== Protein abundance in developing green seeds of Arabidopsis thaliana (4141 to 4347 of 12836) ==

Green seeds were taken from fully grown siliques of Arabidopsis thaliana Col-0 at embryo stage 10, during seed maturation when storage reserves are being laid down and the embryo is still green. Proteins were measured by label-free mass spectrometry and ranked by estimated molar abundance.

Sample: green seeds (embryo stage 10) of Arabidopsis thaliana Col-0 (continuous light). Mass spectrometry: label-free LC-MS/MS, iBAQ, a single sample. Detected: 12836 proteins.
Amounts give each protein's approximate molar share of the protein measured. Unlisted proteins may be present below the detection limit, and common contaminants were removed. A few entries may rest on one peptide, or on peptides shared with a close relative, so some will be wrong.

rank	gene	name	share (ppm)
4141	PAE5	Pectin acetylesterase 5	17
4142	GRXS14	Monothiol glutaredoxin-S14, chloroplastic	17
4143	SPK1	Guanine nucleotide exchange factor SPIKE 1	17
4144	AGD12	ADP-ribosylation factor GTPase-activating protein AGD12	17
4145	RPS26A	Small ribosomal subunit protein eS26y	17
4146	ATP4	ATP synthase protein MI25	17
4147	At3g02770	Putative 4-hydroxy-4-methyl-2-oxoglutarate aldolase 1	17
4148	MKK5	Mitogen-activated protein kinase kinase 5	17
4149	At2g23940	Transmembrane protein	17
4150	At5g64160	(thale cress) hypothetical protein	17
4151	At5g55610	Isopentenyl-diphosphate delta-isomerase	17
4152	PPA4	Soluble inorganic pyrophosphatase 4	17
4153	ISPE	4-diphosphocytidyl-2-C-methyl-D-erythritol kinase, chloroplastic	17
4154	GAUT8	Galacturonosyltransferase 8	17
4155	ABCG8	ABC transporter G family member 8	17
4156	At3g48950	Glycoside hydrolase family 28 protein/polygalacturonase family protein	17
4157	At3g16760	At3g16760	17
4158	At4g11860	Uncharacterized protein AT4g11860	17
4159	CGR3	Probable pectin methylesterase CGR3	17
4160	MAP65-2	65-kDa microtubule-associated protein 2	17
4161	SMC3	Structural maintenance of chromosomes protein 3	17
4162	OTU2	OVARIAN TUMOR DOMAIN-containing deubiquitinating enzyme 2	17
4163	At3g51010	(thale cress) hypothetical protein	17
4164	At4g13040	Ethylene-responsive transcription factor-like protein At4g13040	17
4165	STY46	Serine/threonine-protein kinase STY46	17
4166	RPN2B	26S proteasome non-ATPase regulatory subunit 1 homolog B	17
4167	TPS1	Alpha,alpha-trehalose-phosphate synthase [UDP-forming] 1	17
4168	At1g66080	Uncharacterized protein	17
4169	NAA25	N-terminal acetyltransferase B complex auxiliary subunit NAA25	17
4170	CYP702A6		17
4171	At1g19430	Probable methyltransferase PMT28	17
4172	At3g23325	Uncharacterized protein At3g23325	17
4173	SYP43	Syntaxin-43	17
4174	At5g55530	(thale cress) hypothetical protein	17
4175	AL2	PHD finger protein ALFIN-LIKE 2	17
4176	AT1G34220		17
4177	ATS3A	Embryo-specific protein ATS3A	17
4178	MLN51	Protein MLN51 homolog	17
4179	JJJ1	DNAJ protein JJJ1 homolog	17
4180	At1g20760	Uncharacterized protein At1g20760	17
4181	DHDPS1	4-hydroxy-tetrahydrodipicolinate synthase 1, chloroplastic	17
4182	At5g45020	AT5g45020/K21C13_21	17
4183	HOS15	WD40 repeat-containing protein HOS15	17
4184	BZIP16	bZIP transcription factor 16	17
4185	At1g59520	(thale cress) hypothetical protein	17
4186	KCS8	3-ketoacyl-CoA synthase 8	17
4187	ASN3	Asparagine synthetase [glutamine-hydrolyzing] 3	17
4188	NUP93A	Nuclear pore complex protein NUP93A	17
4189	VPS18	Vacuolar sorting protein 18	17
4190	At4g08320	TPR8	17
4191	At5g11340	Acyl-CoA N-acyltransferases (NAT) superfamily protein	17
4192	At3g33530	Transducin family protein / WD-40 repeat family protein	17
4193	SIA2	Sialyltransferase-like protein 2	17
4194	LPA2	Protein LPA2	17
4195	MitHPPK/DHPS	Folate synthesis bifunctional protein, mitochondrial	17
4196	At5g18550	Zinc finger CCCH domain-containing protein 58	17
4197	IF3-2	Translation initiation factor IF3-2, chloroplastic	17
4198	HPAT3	Hydroxyproline O-arabinosyltransferase 3	17
4199	VCL1	Protein VACUOLELESS1	17
4200	At1g31850	Probable methyltransferase PMT20	17
4201	CDC48D	Cell division control protein 48 homolog D	17
4202	RPS13	Small ribosomal subunit protein uS13c	17
4203	XI-2	Myosin-6	17
4204	At2g36360	AT2G36360 protein	17
4205	GAUT4	Probable galacturonosyltransferase 4	17
4206	AT4G17140		17
4207	At3g18940	Uncharacterized protein At3g18940	17
4208	SCL33	Serine/arginine-rich SC35-like splicing factor SCL33	17
4209	CBSDUF6	DUF21 domain-containing protein At4g33700	17
4210	AT3G59870		17
4211	SR	Serine racemase	17
4212	LAMP1	Probable glutamate carboxypeptidase LAMP1	17
4213	APD1	E3 ubiquitin-protein ligase APD1	17
4214	TOL5	TOM1-like protein 5	17
4215	At1g49140	NADH dehydrogenase [ubiquinone] 1 beta subcomplex subunit 10-A	17
4216	RAF1.1	Rubisco accumulation factor 1.1, chloroplastic	17
4217	TOL6	TOM1-like protein 6	17
4218	MSRB1	Peptide methionine sulfoxide reductase B1, chloroplastic	17
4219	EMB1187	Probable ethanolamine kinase	17
4220	RH12	DEAD-box ATP-dependent RNA helicase 12	17
4221	At1g19370	F18O14.9	17
4222	SQE3	Squalene epoxidase 3	17
4223	KIN14N	Kinesin-like protein KIN-14N	17
4224	AHL29	AT-hook motif nuclear-localized protein 29	17
4225	UBP3	Ubiquitin carboxyl-terminal hydrolase 3	17
4226	At2g33255	Haloacid dehalogenase-like hydrolase domain-containing protein At2g33255	17
4227	GAE5	UDP-glucuronate 4-epimerase 5	17
4228	At1g02180	Ferredoxin-like protein	17
4229	SCYL2B	SCY1-like protein 2 B	17
4230	JMJ27	Lysine-specific demethylase JMJ27	17
4231	VTE7	Alpha/beta hydrolase domain-containing protein VTE7	17
4232	At3g18230	Uncharacterized protein At3g18230	17
4233	SYP51	Syntaxin-51	17
4234	EIF(ISO)4E	Eukaryotic translation initiation factor isoform 4E	17
4235	CYP21-1	Peptidyl-prolyl cis-trans isomerase CYP21-1	17
4236	At3g14220	GDSL esterase/lipase At3g14220	17
4237	MOCS3	Adenylyltransferase and sulfurtransferase MOCS3	16
4238	PLSP1	Chloroplast processing peptidase	16
4239	At4g39880	Large ribosomal subunit protein uL23m	16
4240	At1g60000	AT1G60000 protein	16
4241	At1g18060	Uncharacterized protein	16
4242	At3g51980	Nucleotide exchange factor Fes1 domain-containing protein	16
4243	At1g13130	At1g13130	16
4244	At4g28706	PfkB-like carbohydrate kinase family protein	16
4245	CUTA	Protein CutA, chloroplastic	16
4246	3BETAHSD/D1	3beta-hydroxysteroid-dehydrogenase/decarboxylase isoform 1	16
4247	At3g19920	BTB/POZ domain protein	16
4248	EIF3B-2		16
4249	At2g01070	Lung seven transmembrane receptor family protein	16
4250	UGT72B1	UDP-glycosyltransferase 72B1	16
4251	MIOX1	Inositol oxygenase 1	16
4252	AT3G62840		16
4253	SYP61	Syntaxin-61	16
4254	ICR2	Interactor of constitutive active ROPs 2, chloroplastic	16
4255	ABCB27	ABC transporter B family member 27	16
4256	PDC1	Pyruvate decarboxylase 1	16
4257	LDOX	Leucoanthocyanidin dioxygenase	16
4258	At3g18580	(thale cress) hypothetical protein	16
4259	TFCE	Tubulin-folding cofactor E	16
4260	CSN4	COP9 signalosome complex subunit 4	16
4261	EXPA4	Expansin-A4	16
4262	HMGCL	Hydroxymethylglutaryl-CoA lyase, mitochondrial	16
4263	ARID6	AT-rich interactive domain-containing protein 6	16
4264	ALDH3I1	Aldehyde dehydrogenase family 3 member I1, chloroplastic	16
4265	At1g14710	(thale cress) hypothetical protein	16
4266	At3g05520	F-actin-capping protein subunit alpha	16
4267	ALAAT2	Alanine aminotransferase 2, mitochondrial	16
4268	At2g29370	Tropinone reductase homolog At2g29370	16
4269	VIII-2	Myosin-2	16
4270	AT3G54200		16
4271	G6PD4	Inactive glucose-6-phosphate 1-dehydrogenase 4, chloroplastic	16
4272	QCT	Glutaminyl-peptide cyclotransferase	16
4273	YCF54	Protein YCF54, chloroplastic	16
4274	NOL	Chlorophyll(ide) b reductase NOL, chloroplastic	16
4275	RABF2A	Ras-related protein RABF2a	16
4276	At3g23620	Ribosome production factor 2 homolog	16
4277	TOC132	Translocase of chloroplast 132, chloroplastic	16
4278	ARP2	Large ribosomal subunit protein uL3y	16
4279	PDLP1	Plasmodesmata-located protein 1	16
4280	AT4G14000		16
4281	At2g35900	Mal d 1-associated protein	16
4282	rps12-A	Small ribosomal subunit protein uS12cz/uS12cy	16
4283	At5g53070	Large ribosomal subunit protein bL9c	16
4284	AT3G61820		16
4285	At5g19130	GPI transamidase component family protein / Gaa1-like family protein	16
4286	RDM16	Protein RDM16	16
4287	At3g44380	Water stress and hypersensitive response domain-containing protein	16
4288	PCS1	Glutathione gamma-glutamylcysteinyltransferase 1	16
4289	MIP3	Sec1 family domain-containing protein MIP3	16
4290	RRP41L	Exosome complex component RRP41-like	16
4291	OTU5	OVARIAN TUMOR DOMAIN-containing deubiquitinating enzyme 5	16
4292	GPX5	Probable glutathione peroxidase 5	16
4293	PNC1	Peroxisomal adenine nucleotide carrier 1	16
4294	ARAD1	Probable arabinosyltransferase ARAD1	16
4295	GLYK	D-glycerate 3-kinase, chloroplastic	16
4296	SEC6	Exocyst complex component SEC6	16
4297	VPS35A	Vacuolar protein sorting-associated protein 35A	16
4298	ZEU1	Thymidylate kinase	16
4299	HMA1	Probable cadmium/zinc-transporting ATPase HMA1, chloroplastic	16
4300	NSRA	Nuclear speckle RNA-binding protein A	16
4301	COG4	Conserved oligomeric Golgi complex subunit 4	16
4302	WIT1	WPP domain-interacting tail-anchored protein 1	16
4303	CYP71A26	Cytochrome P450 71A26	16
4304	At4g25780	SCP domain-containing protein	16
4305	At3g26560	Probable pre-mRNA-splicing factor ATP-dependent RNA helicase DEAH5	16
4306	NAT6	Nucleobase-ascorbate transporter 6	16
4307	At4g36960	RRM domain-containing protein	16
4308	PGM	Phosphoglycerate mutase-like protein	16
4309	PAD2	Proteasome subunit alpha type-7-B	16
4310	ALB4	ALBINO3-like protein 1, chloroplastic	16
4311	At3g25680	SLH domain protein	16
4312	RHIP1	RGS1-HXK1-interacting protein 1	16
4313	CDA6	Cytidine deaminase 6	16
4314	At5g15320	ATP synthase E chain	16
4315	UGE4	UDP-glucose 4-epimerase 4	16
4316	TET8	Tetraspanin-8	16
4317	ABCI20	ABC transporter I family member 20	16
4318	PRORP3	Proteinaceous RNase P 3	16
4319	At2g18630	UPF0496 protein At2g18630	16
4320	At3g45310	Thiol protease aleurain-like	16
4321	CYP89A2	Cytochrome P450 89A2	16
4322	NCBP	Eukaryotic translation initiation factor NCBP	16
4323	PXN	Peroxisomal nicotinamide adenine dinucleotide carrier	16
4324	RBP47A	Polyadenylate-binding protein RBP47A	16
4325	At3g06410	Zinc finger CCCH domain-containing protein 34	16
4326	FKBP20-1	Peptidyl-prolyl cis-trans isomerase FKBP20-1	16
4327	At5g67610	Transmembrane protein (DUF2215)	16
4328	At1g30910	MOSC domain-containing protein	16
4329	TOPP2	Serine/threonine-protein phosphatase PP1 isozyme 2	16
4330	ZAR1	Receptor protein kinase-like protein ZAR1	16
4331	At3g11560	Uncharacterized protein At3g11560	16
4332	At5g27450	Mevalonate kinase	16
4333	CSP41A	Chloroplast stem-loop binding protein of 41 kDa a, chloroplastic	16
4334	At5g56730	Zinc protease PQQL-like	16
4335	At1g15470	Serine-threonine kinase receptor-associated protein	16
4336	At5g63087	Plant thionin family protein	16
4337	BRN2	RNA-binding protein BRN2	16
4338	GTE4	Transcription factor GTE4	16
4339	BETAC-AD	Beta-adaptin-like protein C	16
4340	LNK1	Protein LNK1	16
4341	PRMT10	Protein arginine N-methyltransferase PRMT10	16
4342	At3g60510	3-hydroxyisobutyryl-CoA hydrolase-like protein 1, mitochondrial	16
4343	At2g34310	Uncharacterized protein	16
4344	AT3G52660		16
4345	At4g31790	Probable diphthine methyl ester synthase	16
4346	FLU	Protein FLUORESCENT IN BLUE LIGHT, chloroplastic	16
4347	VDE1	Violaxanthin de-epoxidase, chloroplastic	16